Title: TG 20:3_34:2

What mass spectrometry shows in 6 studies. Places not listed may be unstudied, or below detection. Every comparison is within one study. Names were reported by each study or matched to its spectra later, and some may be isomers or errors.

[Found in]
N/TERT-1 cells (Homo sapiens)  1 study
blood serum (Homo sapiens)  1 study
blood plasma (Homo sapiens)  1 study
breast cancer cell lines (Homo sapiens)  1 study
EO771 cells (Mus musculus)  1 study
blubber (Tursiops truncatus)  1 study

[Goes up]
palmitoleic acid (5 µM, 2 days) vs DMSO [mouse EO771 breast cancer cells]: 26x (n=3)